Metabolites identified in human AGS gastric cancer cells, positive-ion LC-MS

AGS is a human gastric adenocarcinoma cell line. Untreated cells and cells exposed to Ferulasong A, a natural compound from the plant Ferula songarica that has been studied for antitumour activity, were extracted with cold methanol-water and analysed by reversed-phase liquid chromatography with tandem mass spectrometry in positive ion mode. The list gives the metabolites identified across all samples together, without amounts.

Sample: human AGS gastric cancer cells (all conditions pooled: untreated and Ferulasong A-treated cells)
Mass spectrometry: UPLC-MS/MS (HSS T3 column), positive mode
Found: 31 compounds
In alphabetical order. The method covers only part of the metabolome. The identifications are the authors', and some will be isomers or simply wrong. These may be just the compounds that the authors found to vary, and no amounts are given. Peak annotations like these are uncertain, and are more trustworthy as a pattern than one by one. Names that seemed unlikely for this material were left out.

5'-Methylthioadenosine
Adenylosuccinic acid
Arg-Pro
Asn-Tyr
Aspartic acid
CAR 12:0
CAR 14:0
CAR 2:0
CAR 4:0
CAR 6:0
Carnitine
Creatine
Deoxycarnitine
gamma-Glu-Phe
Glutathione
GMP
Hypotaurine
Hypoxanthine
Kynurenine
Leu-Val
LPC O-16:0
LPC P-18:0
Lysine
Malic acid
N-Acetylputrescine
N1-Acetylspermidine
Pantothenic acid
Pro-Tyr
Pyridoxine
S-Adenosylmethionine
Valine

The identifications include a series of acylcarnitines from acetyl- to myristoylcarnitine alongside free carnitine and its precursor deoxycarnitine, which together reflect fatty acid transport into mitochondria. Methionine-cycle and polyamine metabolites also appear: S-adenosylmethionine, 5'-methylthioadenosine, N1-acetylspermidine and N-acetylputrescine. Pyridoxine is a standard culture-medium vitamin, so it may come partly from the medium.